**TG 18:1_18:1_20:1**

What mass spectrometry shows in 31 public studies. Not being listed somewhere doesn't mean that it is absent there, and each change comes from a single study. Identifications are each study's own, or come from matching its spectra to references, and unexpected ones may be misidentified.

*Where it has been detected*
- liver (Mus musculus) — 5 studies
- blood serum (Homo sapiens) — 3 studies
- shoot (Arabidopsis thaliana) — 2 studies
- blood plasma (Mus musculus) — 2 studies
- skin (Mus musculus) — 2 studies
- heart (Mus musculus) — 2 studies
- root (Arabidopsis thaliana) — 1 study
- seed (Arabidopsis thaliana) — 1 study
- HCT116 cells (Homo sapiens) — 1 study
- LIM1215 cells (Homo sapiens) — 1 study
- NCI-H460 cells (Homo sapiens) — 1 study
- gingiva (Homo sapiens) — 1 study
- HepG2 cells (Homo sapiens) — 1 study
- OVCAR-8 cells (Homo sapiens) — 1 study
- 786-O cells (Homo sapiens) — 1 study
- PANC-1 cells (Homo sapiens) — 1 study
- SW1990 cells (Homo sapiens) — 1 study
- gastrocnemius muscle (Mus musculus) — 1 study
- bone marrow-derived osteoclasts (Mus musculus) — 1 study
- skin wound (Mus musculus) — 1 study
- C2C12 cells (Mus musculus) — 1 study
- milk (Mus musculus) — 1 study
- renal proximal tubule cells (Mus musculus) — 1 study
- backfat (Sus scrofa) — 1 study
- liver (Sus scrofa) — 1 study

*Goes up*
- high-MUFA diet vs low-fat diet, both at room temperature, in interscapular brown adipose tissue of mice: 4.6x (n=5)
- high-MUFA diet vs low-fat diet, both under cold exposure with calorie restriction, in interscapular brown adipose tissue of mice: 4.1x (n=5)
- methionine-choline deficient diet vs control diet, in liver of mice: 5.6x (n=6)
- high-fat diet vs control diet, in liver of male ICR mice: 1.8x (n=6)
- 30 ng/ml tunicamycin vs 0.003% DMSO mock, ire1a ire1b double mutant, in shoots of 14-day-old Arabidopsis thaliana seedlings grown in vitro: 3.5x (n=6)
- 100 ng/ml tunicamycin vs 0.01% DMSO mock, ire1a ire1b double mutant, in shoots of 14-day-old Arabidopsis thaliana seedlings grown in vitro: 11x (n=6)
- ire1a ire1b double mutant vs wild type, both on 30 ng/ml tunicamycin, in shoots of 14-day-old Arabidopsis thaliana seedlings grown in vitro: 3.7x (n=6)
- ire1a ire1b double mutant vs wild type, both on 100 ng/ml tunicamycin, in shoots of 14-day-old Arabidopsis thaliana seedlings grown in vitro: 16x (n=6)
- tunicamycin (100 ng/ml) vs DMSO, ire1a ire1b double mutant, in shoots of 14-day-old Arabidopsis thaliana seedlings grown in vitro: 7.2x (n=6)
- ire1a ire1b double mutant vs wild type, both on tunicamycin, in shoots of 14-day-old Arabidopsis thaliana seedlings grown in vitro: 3.7x (n=6)

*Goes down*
- Darapladib vs no inhibitor, both during 5 days of RANKL-induced osteoclast differentiation, in osteoclasts differentiated with RANKL from mouse bone marrow-derived macrophages: 1.9x (n=5)
- MMD knockout vs non-targeting control, in human OVCAR-8 ovarian carcinoma cells: 1.7x (n=3)
- IRE1A-complemented vs ire1a ire1b double mutant, both on tunicamycin, in shoots of 14-day-old Arabidopsis thaliana seedlings grown in vitro: 2.9x (n=6)
- IRE1B-complemented vs ire1a ire1b double mutant, both on tunicamycin, in shoots of 14-day-old Arabidopsis thaliana seedlings grown in vitro: 2.4x (n=6)